Glycitein sulfate

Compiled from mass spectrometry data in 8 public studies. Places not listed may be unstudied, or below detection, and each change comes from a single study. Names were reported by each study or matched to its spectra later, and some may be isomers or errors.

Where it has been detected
- blood serum (Mus musculus); 4 studies
- blood plasma (Homo sapiens); 1 study
- blood plasma (Mus musculus); 1 study
- placenta (Mus musculus); 1 study
- blood serum (Sus scrofa); 1 study

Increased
- high-fat diet vs standard diet, wild type, in blood serum of adult male C57BL/6J mice: quantified only in WT high-fat diet (n=4)
- high-fat diet vs standard diet, NQO1 transgenic, in blood serum of adult male C57BL/6J mice: quantified only in NQO1-Tg high-fat diet (n=5)

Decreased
- 4 h time-restricted feeding (fasted overnight) vs ad libitum feeding (not fasted), in blood serum of 87-week-old female C57BL/6J mice: 2.7-fold (n=7)
- 8 h time-restricted feeding (fasted overnight) vs ad libitum feeding (not fasted), in blood serum of 87-week-old female C57BL/6J mice: 4.9-fold (n=7)